## GC-MS metabolite profile of roots from hydroponically grown Arabidopsis thaliana Col-0

Roots of single Arabidopsis thaliana plants of the reference accession Col-0 were grown in hydroponic culture under short days and harvested at six weeks. Each root was extracted on its own, without pooling, and analysed by gas chromatography–mass spectrometry after methoximation and silylation. This approach mainly captures primary metabolites such as sugars, organic acids, amino acids and fatty acids. The study set out to compare how much metabolite levels vary between individual plants, between experimental batches and between accessions.

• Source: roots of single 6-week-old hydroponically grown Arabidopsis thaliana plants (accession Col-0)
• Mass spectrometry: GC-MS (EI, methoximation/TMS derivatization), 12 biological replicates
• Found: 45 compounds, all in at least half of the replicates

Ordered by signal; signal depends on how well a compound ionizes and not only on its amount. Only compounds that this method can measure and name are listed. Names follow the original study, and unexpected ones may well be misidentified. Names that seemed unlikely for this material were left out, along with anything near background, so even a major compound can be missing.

Phosphate; Glucose; Sucrose; Stearic acid; Palmitic acid; myo-Inositol; Ethanolamine; Malic acid; Ribonic acid; Erythronic acid; Fructose; Glycerol; 3-Hydroxy-3-methylglutaric acid; Arabitol; Galactinol; Arabinonic acid lactone; Galactonic acid; Citric acid; Glucose 6-phosphate; Valine; Threonic acid; Pyroglutamic acid.
Serine; Glycine; Inositol 1-phosphate; Glutamic acid; Linoleic acid; Lactic acid; Threonine; Glyceric acid; GABA; Leucine; Indole-3-acetonitrile; 2-Oxoglutaric acid; 3-Cyanoalanine; beta-Alanine; Aspartic acid; Glycerol 3-phosphate; Glycerophosphoglycerol; Xylose; Phosphoethanolamine; Maltose; Gluconic acid; Arabinonic acid.
Phenylalanine.

Phosphate, glucose, sucrose, stearic and palmitic acid and myo-inositol give the strongest signals, with ethanolamine, organic acids such as malate and citrate and several sugar acids behind. Free amino acids such as phenylalanine, leucine and aspartate give comparatively weak signals. Indole-3-acetonitrile, a product of the indole glucosinolate and camalexin branch of tryptophan metabolism in Brassicaceae, is among the detected compounds. GC-MS signal also depends on how each compound derivatizes and fragments, so intensities are not directly comparable between compounds.